Title: PI 18:0_22:5

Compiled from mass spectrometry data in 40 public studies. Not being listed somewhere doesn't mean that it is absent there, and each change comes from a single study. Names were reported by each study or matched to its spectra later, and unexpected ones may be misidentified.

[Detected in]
- heart (Mus musculus); 5 studies
- liver (Mus musculus); 4 studies
- blood plasma (Homo sapiens); 2 studies
- skin (Anas platyrhynchos); 1 study
- lung (Canis lupus familiaris); 1 study
- lung (Canis lupus familiaris with Toxocara canis); 1 study
- CHO-K1 cells (Cricetulus griseus); 1 study
- blood serum (Homo sapiens); 1 study
- blood (Homo sapiens); 1 study
- colorectal tumor (Homo sapiens); 1 study
- LIM1215 cells (Homo sapiens); 1 study
- NCI-H460 cells (Homo sapiens); 1 study
- HEC-1-B cells (Homo sapiens); 1 study
- HepG2 cells (Homo sapiens); 1 study
- OVCAR-8 cells (Homo sapiens); 1 study
- 786-O cells (Homo sapiens); 1 study
- cerebral cortex (Homo sapiens); 1 study
- breast cancer cell lines (Homo sapiens); 1 study
- cancer-associated adipocytes (Mus musculus); 1 study
- group 2 innate lymphoid cells (Mus musculus); 1 study
- skin wound (Mus musculus); 1 study
- blood plasma (Mus musculus); 1 study
- skin (Mus musculus); 1 study
- inguinal white adipose tissue (Mus musculus); 1 study
- colon (Mus musculus); 1 study
- C2C12 cells (Mus musculus); 1 study
- hepatocytes (Mus musculus); 1 study
- blood serum (Mus musculus); 1 study
- brain (Mus musculus); 1 study
- kidney (Mus musculus); 1 study
- bone marrow-derived megakaryocytes (Mus musculus); 1 study
- megakaryocytes (Mus musculus); 1 study
- alveolar macrophages (Mus musculus); 1 study
- skeletal muscle satellite cells (Ovis aries); 1 study
- blood plasma (Sus scrofa); 1 study
- liver (Sus scrofa); 1 study

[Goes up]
- SV40 large T-immortalized mouse embryonic fibroblasts; TOFA (8 h) vs DMSO: 2.1x (n=3)
- SV40 large T-immortalized mouse embryonic fibroblasts; TOFA plus erastin vs erastin alone (8 h): 1.9x (n=3)
- megakaryocytes from bone marrow of C57BL/6J mice; day 7 thrombopoietin culture vs freshly isolated day 0: 1.7x (n=3)

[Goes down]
- heart tissue of C57BL/6J mice; four weeks of swimming exercise vs sedentary: 1.7x (n=5)
- human OVCAR-8 ovarian carcinoma cells; MMD knockout vs non-targeting control: 13x (n=3)
- human OVCAR-8 ovarian carcinoma cells; MBOAT7 sgRNA vs non-targeting sgRNA, both with empty vector: 3.7x (n=3)
- skin of female Yulin black duck embryos; embryonic day 21 vs embryonic day 15: 2.7x (n=6)
- skin of female Yulin black duck embryos; embryonic day 27 vs embryonic day 21: 3.8x (n=6)